# Metabolites detected in human cerebrospinal fluid by positive-mode reverse-phase LC-MS

Lumbar cerebrospinal fluid from patients with Epstein-Barr virus-associated encephalitis and from controls with functional neurological disorders was profiled by untargeted reverse-phase liquid chromatography-mass spectrometry in positive ion mode. Annotations were made by accurate mass, retention time and fragmentation spectra. The page lists the metabolites reported across all samples together, without amounts.

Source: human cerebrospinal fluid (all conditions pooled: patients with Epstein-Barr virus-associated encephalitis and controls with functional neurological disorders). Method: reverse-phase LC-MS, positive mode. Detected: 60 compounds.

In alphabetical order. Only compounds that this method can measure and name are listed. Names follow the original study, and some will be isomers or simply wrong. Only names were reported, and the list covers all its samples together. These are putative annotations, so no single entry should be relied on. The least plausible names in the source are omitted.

* 1-Methyladenosine
* 1-Methylhistidine
* 3-Hydroxyisovaleric acid
* 3-Methoxy-4-hydroxyphenylglycol sulfate
* 4-Acetamidobutanoic acid
* 4-Guanidinobutanoic acid
* 5-Hydroxyindoleacetic acid
* 5-Methyltetrahydrofolic acid
* Acetoacetic acid
* Adenosine
* Arginine
* Asparagine
* Aspartic acid
* Betaine
* Caffeine
* CAR 10:0
* CAR 2:0
* CAR 3:0
* Carnitine
* Choline
* Citrulline
* Cortisol
* Cortisone
* Creatine
* Creatinine
* GABA
* Glutamic acid
* Glutamine
* Glycerophosphocholine
* Histidine
* Hypoxanthine
* Indole-3-acetic acid
* Inosine
* Kynurenic acid
* Kynurenine
* Lysine
* Methionine
* Methylimidazoleacetic acid
* N-Acetylarginine
* N-Acetylleucine
* N-Acetylmethionine
* N-Acetylornithine
* N-Acetyltryptophan
* N1-Methyl-4-pyridone-3-carboxamide
* N6,N6,N6-Trimethyllysine
* Nicotinic acid
* Ornithine
* Paraxanthine
* PC 18:0_18:1
* Phenylacetylglycine
* Phenylalanine
* Pipecolic acid
* Proline
* Pyroglutamic acid
* Theobromine
* Threonine
* trans-4-Hydroxyproline
* Tryptophan
* Valine
* Xanthine

Amino acids, acylcarnitines, creatine and creatinine make up much of the list, together with neurotransmitter-related compounds such as GABA, the serotonin metabolite 5-hydroxyindoleacetic acid and kynurenic acid. Caffeine, paraxanthine and theobromine come from the diet. Some patients may have received antiviral treatment before sampling.